**Metabolites in leaves of the grass Festuca rubra (red fescue) from a grassland biodiversity experiment**

Red fescue leaves were collected at peak biomass from plots of the Jena Experiment, a German grassland biodiversity experiment with plots of 1 to 60 sown species. Leaves were frozen, freeze-dried, extracted in aqueous methanol and profiled by untargeted reversed-phase LC-MS in positive mode. Plants from plots of different species richness are considered together.

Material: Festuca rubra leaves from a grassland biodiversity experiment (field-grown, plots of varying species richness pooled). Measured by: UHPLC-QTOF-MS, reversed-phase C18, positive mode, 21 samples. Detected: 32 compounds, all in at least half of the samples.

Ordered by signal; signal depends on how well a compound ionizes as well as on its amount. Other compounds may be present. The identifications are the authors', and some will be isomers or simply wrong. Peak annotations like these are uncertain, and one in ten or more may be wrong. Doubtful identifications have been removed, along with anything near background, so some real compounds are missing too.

1. Orientin
2. Tricin
3. Vicenin-1
4. Vitexin
5. Tricin 4'-O-(erythro-beta-guaiacylglyceryl) ether
6. LPC 16:0
7. Glutamic acid
8. LPE 18:2
9. LPC 18:3
10. 3-O-Feruloylquinic acid
11. 13-HOTrE
12. Quinic acid
13. LPE 18:3
14. Vicenin III
15. LPE 16:0
16. Adenine
17. Tyrosine
18. Aspartic acid
19. Sinapoyl glucoside
20. Pantothenic acid
21. MGMG 18:2
22. Ferulic acid
23. Pyridoxine
24. Roseoside
25. Quercitrin
26. Leu-Val
27. Luteolin 7-glucoside
28. LPE 18:1
29. Ile-Pro
30. Ser-Ile
31. Leu-Leu
32. gamma-Glu-Val

Orientin heads the annotated compounds, followed by tricin, vicenin-1, vitexin and a tricin-lignan ether. Flavone C-glycosides and tricin derivatives are characteristic of grass leaves. Names are putative in silico annotations, and signal intensity depends on how well each compound ionises.